== MLCL 58:7 ==

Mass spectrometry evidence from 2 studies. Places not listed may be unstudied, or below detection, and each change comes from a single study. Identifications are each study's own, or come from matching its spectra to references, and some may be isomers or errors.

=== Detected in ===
  gastrocnemius muscle (Mus musculus) | 1 study
  heart (Mus musculus) | 1 study

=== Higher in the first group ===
  Taz knockout vs wild type, both on control chow, in heart of mice: 13-fold (n=6)